MG 18:1

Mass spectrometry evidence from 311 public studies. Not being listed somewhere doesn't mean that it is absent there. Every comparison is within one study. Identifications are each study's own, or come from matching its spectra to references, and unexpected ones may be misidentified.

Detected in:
feces (Mus musculus): 27 studies
blood serum (Mus musculus): 22 studies
blood plasma (Homo sapiens): 18 studies
blood serum (Homo sapiens): 18 studies
feces (Homo sapiens): 15 studies
liver (Mus musculus): 11 studies
colon contents (Mus musculus): 5 studies
brain (Mus musculus): 5 studies
intestinal contents (Mus musculus): 4 studies
colon (Mus musculus): 4 studies
blood serum (Sus scrofa): 4 studies
cecal contents (Gallus gallus): 3 studies
breast milk (Homo sapiens): 3 studies
hippocampus (Mus musculus): 3 studies
blood plasma (Mus musculus): 3 studies
cecal contents (Mus musculus): 3 studies
feces (Bos taurus): 2 studies
head (Drosophila melanogaster): 2 studies
HEK293 cells (Homo sapiens): 2 studies
colorectal tumor (Homo sapiens): 2 studies
AGS cells (Homo sapiens): 2 studies
heart (Mus musculus): 2 studies
gastrocnemius muscle (Mus musculus): 2 studies
quadriceps muscle (Mus musculus): 2 studies
grain (Oryza sativa): 2 studies
blood serum (Rattus norvegicus): 2 studies
leaf (Solanum tuberosum): 2 studies
intestinal contents (Acrossocheilus fasciatus): 1 study
salivary gland (Aedes aegypti): 1 study
skin (Ahaetulla prasina): 1 study
cultured cells (Alexandrium pacificum): 1 study
seed (Amaranthus caudatus): 1 study
seed (Amaranthus cruentus): 1 study
seed (Amaranthus hypochondriacus): 1 study
skin (Anas platyrhynchos): 1 study
liver (Aquarana catesbeiana): 1 study
shoot (Arabidopsis thaliana): 1 study
whole plant (Arabidopsis thaliana): 1 study
mycelium (Aspergillus fumigatus): 1 study
polyp (Aurelia coerulea): 1 study
polyp (Aurelia coerulea with Bacillus paramycoides): 1 study
fruiting body (Auricularia heimuer): 1 study
taproot (Beta vulgaris): 1 study
brain (Bombus terrestris): 1 study
hemolymph (Bombus terrestris): 1 study
whole organism (Bombyx mori): 1 study
liver (Bos grunniens): 1 study
jejunum (Bos grunniens): 1 study
jejunum (Bos grunniens with Escherichia coli): 1 study
jejunum (Bos grunniens with Escherichia coli with Pediococcus pentosaceus): 1 study
rectal contents (Bos taurus): 1 study
rumen fluid (Bos taurus): 1 study
leaf (Camellia lanceoleosa): 1 study
root (Camellia lanceoleosa): 1 study
stem (Camellia lanceoleosa): 1 study
flower (Camellia lanceoleosa): 1 study
seed coat (Camellia lanceoleosa): 1 study
seed kernel (Camellia lanceoleosa): 1 study
leaf (Camellia sinensis): 1 study
blood plasma (Canis lupus familiaris): 1 study
skeletal muscle (Capra hircus): 1 study
skin (Capra hircus): 1 study
rectal contents (Capra hircus): 1 study
rumen fluid (Capra hircus): 1 study
blood serum (Capra hircus): 1 study
ovary (Capra hircus): 1 study
feces (Cervus elaphus): 1 study
antler tip mesenchyme (Cervus nippon): 1 study
leaf (Chimonobambusa quadrangularis): 1 study
cultured cells (Chlamydomonas reinhardtii): 1 study
cultured cells (Chlorella): 1 study
cultured cells (Chlorella sp.): 1 study
cultured cells (Chromochloris zofingiensis): 1 study
fruit pith (Citrus reticulata): 1 study
pistil (Clematis): 1 study
visceral mass (Corbicula fluminea): 1 study
root (Cucurbita pepo): 1 study
intestinal contents (Cyprinus carpio): 1 study
mycelium (Cytospora chrysosperma): 1 study
tuber (Dioscorea polystachya): 1 study
bulbil (Dioscorea polystachya): 1 study
whole body (Drosophila melanogaster): 1 study
gut (Eisenia fetida): 1 study
hepatopancreas (Eriocheir sinensis): 1 study
feces (Felis catus): 1 study
root (Fragaria x ananassa): 1 study
fruit (Fragaria x ananassa): 1 study
blood plasma (Gallus gallus): 1 study
blood plasma (Gallus gallus with Mycoplasma synoviae): 1 study
cecum (Gallus gallus): 1 study
jejunal contents (Gallus gallus): 1 study
feces (Gallus gallus): 1 study
subcutaneous adipose tissue (Gallus gallus domesticus): 1 study
leaf (Ginkgo biloba): 1 study
HONE-1 cells (Homo sapiens): 1 study
HepG2 cells (Homo sapiens): 1 study
HEK293T cells (Homo sapiens): 1 study
HCT116 cells (Homo sapiens): 1 study
bronchoalveolar lavage fluid (Homo sapiens): 1 study
colostrum (Homo sapiens): 1 study
A549 cells (Homo sapiens): 1 study
monocytes (Homo sapiens): 1 study
adipose tissue (Homo sapiens): 1 study
seminal plasma (Homo sapiens): 1 study
platelets (Homo sapiens): 1 study
N/TERT-1 cells (Homo sapiens): 1 study
Hep3B cells (Homo sapiens): 1 study
AGS cells (Homo sapiens with Helicobacter pylori): 1 study
AGS cells (Homo sapiens with Helicobacter pylori with Latilactobacillus sakei): 1 study
bronchial epithelial lining fluid (Homo sapiens): 1 study
nasal lavage fluid (Homo sapiens): 1 study
sputum (Homo sapiens): 1 study
Ramos cells (Homo sapiens): 1 study
PC-3M cells (Homo sapiens): 1 study
skin (Homo sapiens): 1 study
patient-derived xenograft tumor (Homo sapiens with Mus musculus): 1 study
breast tumor (Homo sapiens): 1 study
meconium (Homo sapiens): 1 study
HepaRG cells (Homo sapiens): 1 study
hepatocytes (Homo sapiens): 1 study
uterine fluid (Homo sapiens): 1 study
activated T cells (Homo sapiens): 1 study
glioblastoma xenograft (Homo sapiens with Mus musculus): 1 study
pancreas (Homo sapiens): 1 study
Panc 10.05 cells (Homo sapiens): 1 study
ISE6 cells (Ixodes scapularis): 1 study
ISE6 cells (Ixodes scapularis with Anaplasma phagocytophilum): 1 study
ISE6 cells (Ixodes scapularis with Borrelia burgdorferi): 1 study
ISE6 cells (Ixodes scapularis with Rickettsia buchneri): 1 study
bud (Lycium barbarum): 1 study
forewing (Lycorma delicatula): 1 study
seed (Medicago truncatula): 1 study
intestinal contents (Micropterus salmoides): 1 study
blood serum (Moschus berezovskii): 1 study
chondrocytes (Mus musculus): 1 study
duodenal contents (Mus musculus): 1 study
jejunal contents (Mus musculus): 1 study
ileal contents (Mus musculus): 1 study
enthesis interstitial fluid (Mus musculus): 1 study
testis (Mus musculus): 1 study
feces (Mus musculus with Chlamydia muridarum): 1 study
tumor-associated macrophages (Mus musculus): 1 study
femur (Mus musculus): 1 study
MPC-5 cells (Mus musculus): 1 study
heart left ventricle (Mus musculus): 1 study
RAW264.7 cells (Mus musculus): 1 study
hepatocellular carcinoma (Mus musculus): 1 study
jejunum (Mus musculus): 1 study
frontal lobe (Mus musculus): 1 study
feces (Mus musculus with Limosilactobacillus fermentum): 1 study
skin (Mus musculus): 1 study
tear fluid (Mus musculus): 1 study
MSIE cells (Mus musculus): 1 study
feces (Mus musculus with Saccharomyces boulardii): 1 study
intestine (Mus musculus): 1 study
left ventricle (Mus musculus): 1 study
milk (Mus musculus): 1 study
colorectal tumor (Mus musculus): 1 study
lung (Mus musculus): 1 study
gut contents (Mus musculus): 1 study
kidney (Mus musculus): 1 study
lens fiber cells (Mus musculus): 1 study
epididymal white adipose tissue (Mus musculus): 1 study
skeletal muscle (Mus musculus): 1 study
visceral white adipose tissue (Mus musculus): 1 study
embryonic stem cells (Mus musculus): 1 study
prostate (Mus musculus): 1 study
placenta (Mus musculus): 1 study
fetal serum (Mus musculus): 1 study
cerebral cortex (Mus musculus): 1 study
brown adipose tissue (Mus musculus): 1 study
embryonic fibroblasts (Mus musculus): 1 study
striatum (Mus musculus): 1 study
articular cartilage (Mus musculus): 1 study
cultured cells (Mycolicibacterium smegmatis): 1 study
leaf (Nicotiana tabacum): 1 study
root (Nicotiana tabacum): 1 study
cultured cells (Nostoc sp.): 1 study
blood plasma (Ovis aries): 1 study
colonic contents (Ovis aries): 1 study
feces (Ovis aries): 1 study
root (Paeonia lactiflora): 1 study
feces (Panthera tigris altaica): 1 study
rhizome (Paris fargesii): 1 study
rhizome (Paris forrestii): 1 study
rhizome (Paris polyphylla): 1 study
rhizome (Paris polyphylla var. yunnanensis): 1 study
hepatopancreas (Penaeus vannamei): 1 study
pod (Phaseolus vulgaris): 1 study
root (Prunus mume with Prunus persica): 1 study
root (Prunus mume): 1 study
blood plasma (Rattus norvegicus): 1 study
esophagus (Rattus norvegicus): 1 study
lung (Rattus norvegicus): 1 study
myocardium (Rattus norvegicus): 1 study
feces (Rattus norvegicus): 1 study
liver (Rattus norvegicus): 1 study
cultured cells (Saccharomyces cerevisiae): 1 study
bark (Salix integra): 1 study
bark (Salix miyabeana): 1 study
bark (Salix × jiangsuensis): 1 study
shoot (Solanum tuberosum): 1 study
leaf (Solanum tuberosum with Phytophthora infestans): 1 study
seed (Sorghum bicolor): 1 study
oocytes (Sus scrofa): 1 study
cecal content (Sus scrofa): 1 study
colon contents (Sus scrofa): 1 study
jejunum (Sus scrofa): 1 study
heart (Sus scrofa): 1 study
pupa (Telenomus remus): 1 study
blubber (Tursiops truncatus): 1 study
flower (Vitex negundo): 1 study
stem (Vitex negundo): 1 study
leaf (Vitex negundo): 1 study
cane (Vitis vinifera): 1 study
leaf (Zea mays): 1 study
fermented mung bean sour liquid (microbial community with Vigna radiata): 1 study
grassland soil (microbial community): 1 study
compost (microbial community): 1 study
rhizosphere soil (microbial community with Carthamus tinctorius): 1 study
compost (microbial community with Agaricus bisporus): 1 study
supragingival dental plaque (microbial community with Homo sapiens): 1 study
stinky tofu brine (microbial community with Glycine max): 1 study
hindgut (microbial community with Bombus terrestris): 1 study

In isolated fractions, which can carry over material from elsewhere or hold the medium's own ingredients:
fruit, extracellular vesicles (Hippophae rhamnoides): 1 study
Huh7 cells, Golgi apparatus (Homo sapiens): 1 study
Ect1/E6E7 cells, culture medium (Homo sapiens): 1 study
Ect1/E6E7 cells, culture medium (Homo sapiens with Lactobacillus crispatus): 1 study
End1/E6E7 cells, culture medium (Homo sapiens with Gardnerella vaginalis): 1 study
gastric cancer organoids, culture medium (Homo sapiens): 1 study
fecal microbiota, extracellular vesicles (Homo sapiens): 1 study
cultured cells, culture medium (Lactobacillus crispatus): 1 study
fecal microbiota, extracellular vesicles (microbial community): 1 study

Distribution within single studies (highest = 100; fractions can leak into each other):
Vitex negundo: stem 100, flower 39, leaf 37
Camellia lanceoleosa: seed kernel 100, leaf 40, stem 30, seed coat 27, down to flower 5

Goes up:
blood plasma of male Sprague-Dawley rats | high-fat high-fructose diet vs basal diet (10 weeks) | 1.7× (n=6)
human EDTA blood plasma from adults in HLA-identical sibling stem cell transplant pairs | transplant recipients without GVHD (day 90) vs healthy sibling donors | 2× (n=30)
human EDTA blood plasma from adults in HLA-identical sibling stem cell transplant pairs | transplant recipients at acute GVHD onset vs healthy sibling donors | 2.7× (n=26)
serum of mice | ethanol-fed (alcoholic liver injury) vs control diet, both gavaged with PBS | 2.7× (n=5)
blood serum of C57BL/6 mice with cerulein-induced acute pancreatitis | Saccharomyces boulardii vs none, both with acute pancreatitis | 1.6× (n=6)
mid-brain segment including basal ganglia of C57BL/6 mice | postnatal day 56 vs postnatal day 21, vehicle-treated | 5× (n=6)
feces of Gansu red deer (Cervus elaphus kansuensis) | wild vs captive red deer | 4.5× (n=6)
mature unmilled grains of Asian rice (Oryza sativa) varieties | black rice varieties vs red rice varieties | 13× (n=24)
left ventricular myocardium of male C57BL/6J mice | myocardial ischemia-reperfusion (infarct border zone) vs sham | 3.8× (n=8)
leaves of Zea mays B73 seedlings | 48 h re-watering vs 96 h PEG-6000 osmotic stress | 1.6× (n=3)
leaves of potato (Solanum tuberosum) plantlets | P. infestans 96 hpi vs before inoculation, susceptible cultivar Favorita | 4.7× (n=6)
leaves of potato (Solanum tuberosum) plantlets | P. infestans 96 hpi vs before inoculation, resistant cultivar Ziyun No.1 | 4.3× (n=6)
liver of young male C57BL/6J mice | 2-h nighttime restricted feeding vs ad libitum regular diet | 2× (n=5)
liver of C57BL/6 mice | postnatal day 56 vs postnatal day 21, vehicle-treated | 3.1× (n=6)
immortalized mouse small intestinal epithelial (MSIE) cells | 2 mM butyrate (2 days) vs untreated | 2.1× (n=4)
dorsolateral prostate lobes of 24-week-old FVB mice | high-fat diet vs control diet, both wild type | 2.6× (n=6)
rhizosphere soil of flowering safflower (Carthamus tinctorius) in field plots in Yunnan | apple orchard intercropping at Lijiang vs soybean–safflower rotation at Chenghai | 1.8× (n=6)
rumen fluid of lactating Holstein cows vs rumen fluid of Holstein growing heifers | lactating cows vs growing heifers, normal period | 3.4× (n=6)
skin biopsies from the lower leg of older human adults | acute wound edge day 7 vs unwounded skin | 3.4× (n=13)
skin biopsies from the lower leg of older human adults | acute wound edge day 7 vs day 1 | 1.8× (n=13)
skin biopsies from the lower leg of older human adults | chronic venous ulcer edge vs unwounded skin | 3.5× (n=9)
tubers of 'Tiegun' yam (Dioscorea polystachya) | 120 vs 90 days after planting | 3.7× (n=6)
tubers of 'Tiegun' yam (Dioscorea polystachya) | 150 vs 90 days after planting | 7.4× (n=6)
tubers of 'Tiegun' yam (Dioscorea polystachya) | 180 vs 90 days after planting | 6.9× (n=6)
bodies (thorax and abdomen) of adult male Drosophila melanogaster (w1118CS) | high sugar diet (7 days) vs control diet, both fasted | 2.1× (n=5)

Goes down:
blood serum of 87-week-old female C57BL/6J mice | calorie restriction (fasted overnight) vs ad libitum feeding (not fasted) | 1.6× (n=8)
embryos of developing Juglans mandshurica fruit | 90 vs 30 days after pollination | 2.6× (n=3)
feces of female mice | oncolytic VSVΔ51 injection vs PBS | 9.2× (n=4)
fruit of cultivated strawberry (Fragaria x ananassa 'Benihoppe') | white vs full red stage, FaCMT3 mutant fruit | 13× (n=6)
mature unmilled grains of Asian rice (Oryza sativa) varieties | red rice varieties vs brown rice varieties | 21× (n=4)
human Hep-G2 hepatoblastoma cells | antimycin A (2 h) vs DMSO vehicle | 2.1× (n=4)
intestinal contents of male C57BL/6J mice | 24 h fasting vs ad libitum feeding | 6.1× (n=5)
leaves of Zea mays B73 seedlings | PEG-6000 osmotic stress (96 h) vs before treatment | 1.5× (n=3)
liver grafts of male Lewis rats used in orthotopic liver transplantation | 7 days after transplantation vs before transplantation, control-diet grafts | 6× (n=6)
pancreatic tissue from patients with pancreatic ductal adenocarcinoma | PDAC tumor vs non-tumor pancreatic tissue | 7.8× (n=33)
roots of Nicotiana tabacum plants grown in rhizoboxes | chemical plus bio-organic fertilizer vs chemical fertilizer alone | 1.8× (n=3)
roots of Paeonia lactiflora (white peony) plants | fourth vs first sampling (60 days later), monocropping | 4.6× (n=3)
roots of Paeonia lactiflora (white peony) plants | fourth vs first sampling (60 days later), tea intercropping | 2.8× (n=3)
developing grains of Sorghum bicolor 32 days after flowering | glutinous cultivar GJH1 vs non-glutinous cultivar BTx623 | 2.1× (n=3)
skin of female Yulin black duck embryos | embryonic day 21 vs embryonic day 15 | 2.9× (n=6)
Changsha stinky tofu fermentation brine | 15 days vs 0 days of fermentation | 2× (n=6)
taproots of greenhouse-grown sugarbeet (Beta vulgaris) plants | storage at 12 °C vs 5 °C, both for 40 d | 4× (n=6)

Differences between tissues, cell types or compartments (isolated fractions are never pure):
Vitex negundo | flower vs stem | 2.7× lower (n=3)
Camellia lanceoleosa | flower vs leaf | 7.4× lower (n=3)
Camellia lanceoleosa | root vs leaf | 1.6× lower (n=3)
Camellia lanceoleosa | seed kernel vs seed coat | 3.7× higher (n=3)
Vitex negundo | stem vs leaf | 2.6× higher (n=3)